Negative-mode lipid profile of wild-type Bacteroides fragilis P207 cells

Wild-type Bacteroides fragilis P207, a common human gut anaerobe, was grown anaerobically to late-log phase in supplemented brain heart infusion medium. Lipids were extracted from whole cell pellets with a hot ethanol, water, ether and pyridine mixture and analysed by reversed-phase LC-MS in negative ionization mode, with peak areas normalized to culture optical density. Bacteroides membranes are rich in saturated odd-chain and branched fatty acids and also carry sphingolipids and peptidolipids that most bacteria lack.

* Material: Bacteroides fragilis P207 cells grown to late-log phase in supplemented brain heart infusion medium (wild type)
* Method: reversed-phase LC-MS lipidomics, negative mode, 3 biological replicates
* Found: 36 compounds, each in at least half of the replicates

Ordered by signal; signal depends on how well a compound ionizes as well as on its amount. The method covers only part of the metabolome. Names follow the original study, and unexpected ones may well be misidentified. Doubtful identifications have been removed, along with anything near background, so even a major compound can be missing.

* PE 30:0
* PS 30:0
* PE 28:0
* PE 31:0
* PE 29:0
* PS 28:0
* PS 31:0
* PS 29:0
* PE 13:0_16:1
* PE 15:0_17:0
* PE 27:0
* PA 30:0
* PE 15:0_16:1
* LPE 15:0
* PS 15:0_17:0
* PE 26:0
* 3-Hydroxyhexadecanoic acid
* PE 33:1
* PS-Cer 34:0
* PA 31:0
* PE 32:1
* EPC 35:0;O2
* LPE 13:0
* 3-Hydroxypentadecanoic acid
* 3-Hydroxyheptadecanoic acid
* PE 30:1
* LPE 14:0
* LPE 16:0
* EPC 34:0;O2
* PS-Cer 33:0
* PE 13:1_15:0
* PE 25:0
* PS-Cer 35:0
* LPE 17:0
* DG 15:0_15:0
* PS 25:0

Phosphatidylethanolamines, above all PE 30:0, lead the list, followed by phosphatidylserines, and most species have short saturated odd- or even-numbered chains totalling 25 to 33 carbons. 3-Hydroxy fatty acids of 15 to 17 carbons, the kind that anchor lipid A in Bacteroides, are also detected.